Title: Plasma metabolites of control mice given isotype IgG and vehicle (positive ion mode)

These mice received an isotype control antibody and the drug vehicle. They form the reference group for testing whether leflunomide protects the heart from damage caused by anti-PD1 checkpoint blockade. Their blood plasma was profiled by untargeted reverse-phase LC-MS in positive ion mode.

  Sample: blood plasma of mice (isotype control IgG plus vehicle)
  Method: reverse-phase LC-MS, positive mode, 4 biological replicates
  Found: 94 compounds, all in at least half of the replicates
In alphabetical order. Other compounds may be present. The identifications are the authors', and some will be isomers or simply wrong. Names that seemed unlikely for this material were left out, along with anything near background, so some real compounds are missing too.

  1-Methylhistidine
  2-Aminoadipic acid
  2-Aminobutyric acid
  2-Methylbutyrylcarnitine
  3-Hydroxyisovalerylcarnitine
  5'-Methylthioadenosine
  Adenosine
  Alanine
  AMP
  Anserine
  Arginine
  Betaine
  CAR 10:0
  CAR 12:0
  CAR 14:0
  CAR 14:1
  CAR 14:2
  CAR 16:0
  CAR 16:1
  CAR 18:1
  CAR 18:2
  CAR 2:0
  CAR 3:0
  CAR 4:0
  CAR 6:0
  CAR 8:0
  CAR 8:1
  Carnitine
  Cholesterol
  Choline
  Corticosterone
  Creatine
  Creatinine
  Cytidine
  Ergothioneine
  gamma-Glu-Leu
  gamma-Glu-Tyr
  Genistein 4'-O-glucuronide
  Glutamic acid
  Glutamine
  Glycerophosphocholine
  HexCer 18:1;O2/16:0
  Hippuric acid
  Hypoxanthine
  Kynurenine
  Leucine
  LPC 14:0
  LPC 16:0
  LPC 17:0
  LPC 18:1
  LPC 20:4
  LPC 20:5
  LPC 22:5
  LPC 22:6
  LPC P-18:1
  LPE 16:0
  LPE 16:1
  LPE 18:2
  LPE 20:5
  LPE 22:4
  LPE 22:6
  Lysine
  Methionine
  Methylimidazoleacetic acid
  N-Acetylglutamic acid
  N-Acetyltryptophan
  N1-Methyl-2-pyridone-5-carboxamide
  N2,N2-Dimethylguanosine
  Ornithine
  Palmitamide
  Palmitoylethanolamide
  Pantothenic acid
  PC 16:0_20:5
  Phenylalanine
  Phenylpropionylglycine
  Pipecolic acid
  Proline
  Pyroglutamic acid
  Retinol
  S-Adenosylhomocysteine
  SDMA
  Serotonin
  SM 18:1;O2/16:0
  Stachydrine
  Stearoyl ethanolamide
  TG 16:0_16:1_16:1
  Threonine
  Thymidine
  Tiglylglycine
  Trimethylamine N-oxide
  Tryptophan
  Tyrosine
  Urocanic acid
  Xanthurenic acid

Acylcarnitines from short to long chains are prominent, alongside free carnitine, amino acids and lysophosphatidylcholines. Several compounds reflect diet or gut microbes, such as trimethylamine N-oxide, hippuric acid, ergothioneine, stachydrine and a genistein glucuronide. The last two most likely come from plant material in the chow.